Title: Metabolites annotated in human serum by positive-mode reversed-phase LC-MS

Serum came from women aged 20 to 35 undergoing infertility evaluation. Some had female genital tuberculosis confirmed at laparoscopy, some had latent genital tuberculosis indicated by a positive interferon-γ release assay, and the controls were tuberculosis-negative. Extracts were analysed by untargeted liquid chromatography–mass spectrometry in positive ion mode, and features were annotated using metabolite databases.

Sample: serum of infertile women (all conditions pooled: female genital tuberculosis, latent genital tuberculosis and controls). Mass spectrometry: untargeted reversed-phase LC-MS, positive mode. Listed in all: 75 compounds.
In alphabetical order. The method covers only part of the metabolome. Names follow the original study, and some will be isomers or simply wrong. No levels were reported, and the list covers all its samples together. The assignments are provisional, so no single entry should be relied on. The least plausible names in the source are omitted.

3-Hydroxyanthranilic acid; 4-Pyridoxic acid; Adenosine; Adipoylcarnitine; Ala-Ile; Alanine; Asp-Phe; Betaine; Biliverdin; Caffeine; CAR 14:0; CAR 18:0; CAR 2:0; CAR 3:0; CAR 4:0; CAR 4:0;OH; CAR 6:0; CAR 8:0; Carnitine; Creatine; Creatinine; gamma-Glu-Leu; gamma-Glu-Tyr; Glu-Ile; Glycodeoxycholic acid; Guanosine; Hippuric acid; Hypoxanthine; Indole-3-acetic acid.
Indolelactic acid; Kynurenic acid; Leucine; LPC 14:0; LPC 15:0; LPC 16:1; LPC 17:0; LPC 18:0; LPC 18:1; LPC 20:2; LPC 20:4; LPC 22:5; LPC 22:6; LPC O-16:0; LPC P-16:0; LPE 16:0; LPE 18:0; LPE 18:1; MG 18:1; N1-Methyl-2-pyridone-5-carboxamide; N1-Methyl-4-pyridone-3-carboxamide; N2-Acetylornithine; N6,N6,N6-Trimethyllysine; Nicotinamide; Pantothenic acid; PC 16:0_16:0; PC 16:0_16:1; PC 16:0_18:1; PC 16:0_18:2.
PC 16:0_18:3; PC 16:0_20:4; PC 16:0_22:6; PC 18:0_18:2; PC O-16:1/20:4; PE 18:0_18:1; Phe-Ile; Phenylacetylglutamine; Pro-Leu; Pro-Phe; Proline; Sphinganine; Stachydrine; Trimethylamine N-oxide; Tryptophan; Uracil; Xanthine.

Positive mode favours basic and zwitterionic molecules. The list accordingly includes free carnitine with a run of acylcarnitines from acetyl to stearoyl, many lysophosphatidylcholines and phosphatidylcholines, and nicotinamide breakdown products (the two N1-methylpyridone carboxamides). Caffeine, stachydrine and trimethylamine N-oxide reflect diet and gut microbes, and short dipeptides and tryptophan metabolites such as kynurenic acid and indolelactic acid are also present.